# Metabolite levels in Toxoplasma gondii tachyzoites with micropore proteins depleted by auxin-inducible degron (on-ice harvest)

Toxoplasma gondii tachyzoites were grown for 36 h with auxin in human foreskin fibroblasts, released on ice, filtered and analysed by GC-MS. The parental TIR1 line is compared with two derived lines in which auxin triggers degradation of degron-tagged micropore proteins: Kelch13 alone, or Kelch13 together with EPS15 and PPG1. The micropore is a plasma-membrane invagination through which the parasite takes up host-cell material by endocytosis.

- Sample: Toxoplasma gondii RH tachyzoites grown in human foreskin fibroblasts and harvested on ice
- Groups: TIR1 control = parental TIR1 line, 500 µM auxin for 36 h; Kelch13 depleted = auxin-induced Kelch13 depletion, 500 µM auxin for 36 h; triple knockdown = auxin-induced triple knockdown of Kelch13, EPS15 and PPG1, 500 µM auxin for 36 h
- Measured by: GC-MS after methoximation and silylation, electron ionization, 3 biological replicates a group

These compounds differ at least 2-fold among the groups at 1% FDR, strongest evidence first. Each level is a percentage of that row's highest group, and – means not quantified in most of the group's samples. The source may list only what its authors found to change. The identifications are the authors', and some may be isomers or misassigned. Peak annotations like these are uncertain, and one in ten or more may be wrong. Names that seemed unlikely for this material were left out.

name	TIR1 control	Kelch13 depleted	triple knockdown
GABA	100	6	11
Gluconic acid	100	18	39
Glycerol 3-phosphate	100	14	34
2-Oxoglutaric acid	100	16	56
Pipecolic acid	100	18	33
Fructose 6-phosphate	100	19	27
Succinic acid	100	24	26
AMP	100	24	65
Malic acid	100	25	33
Fumaric acid	100	25	33
N-Acetylglucosamine 6-phosphate	100	31	73
Glutamic acid	100	36	78

Every varying metabolite is highest in the parental line. These include the TCA-cycle intermediates 2-oxoglutarate, succinate, fumarate and malate, along with GABA, which falls most. Depleted parasites replicate poorly, so part of the difference may reflect general loss of fitness.